**Chitobiose**

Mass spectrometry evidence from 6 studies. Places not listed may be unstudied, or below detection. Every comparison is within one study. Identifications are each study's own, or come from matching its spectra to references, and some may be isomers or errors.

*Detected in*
• cultured cells (Chaetoceros affinis)  1 study
• cultured cells (Gephyrocapsa oceanica)  1 study
• cultured cells (Thalassiosira pseudonana)  1 study

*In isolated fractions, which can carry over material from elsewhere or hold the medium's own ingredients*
• seawater, dissolved metabolites (Gorgonia ventalina)  1 study
• seawater, dissolved metabolites (Pseudodiploria strigosa)  1 study
• cultured cells, culture medium (Thalassiosira pseudonana)  1 study
• cultured cells, culture medium (Thalassiosira pseudonana with Ruegeria pomeroyi)  1 study
• cultured cells, culture medium (Thalassiosira pseudonana with Stenotrophomonas sp. SKA14)  1 study
• seawater, dissolved fraction (microbial community)  1 study
• coral reef seawater, dissolved fraction (microbial community)  1 study

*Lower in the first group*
• cultured cells of the coccolithophore Gephyrocapsa oceanica RCC1303 | nitrogen stress vs nutrient replete | 7.2× (n=3)